Annotated phenolic metabolites in dried Baccharis organensis leaves

Leaves of Baccharis organensis, a shrub from the Brazilian highlands, were dried and extracted with aqueous ethanol. The extract was defatted with hexane and profiled by UHPLC high-resolution mass spectrometry. It formed part of a screen of daisy-family plants for inhibitors of Leishmania major dihydroorotate dehydrogenase, which catalyses a step in pyrimidine synthesis. Only a limited set of annotated compounds is reported.

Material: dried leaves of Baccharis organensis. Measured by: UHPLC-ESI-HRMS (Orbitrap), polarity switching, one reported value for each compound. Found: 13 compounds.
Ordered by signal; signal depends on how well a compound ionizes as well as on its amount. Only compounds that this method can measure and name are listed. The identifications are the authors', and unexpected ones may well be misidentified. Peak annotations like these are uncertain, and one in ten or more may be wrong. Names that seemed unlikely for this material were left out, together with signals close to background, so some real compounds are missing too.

• Quinic acid
• 3,5-Dicaffeoylquinic acid
• 1,5-Dicaffeoylquinic acid
• Methyl 4-O-caffeoylquinate
• Hispidulin
• Cryptochlorogenic acid
• 5-O-Feruloylquinic acid
• Quercitrin
• Kaempferol
• Apigenin
• Astragalin
• Kaempferol 3-O-rutinoside
• Ferulic acid

Besides the caffeoylquinic acids, the free flavones hispidulin and apigenin and several kaempferol derivatives are detected. Of these, hispidulin gives the strongest signal.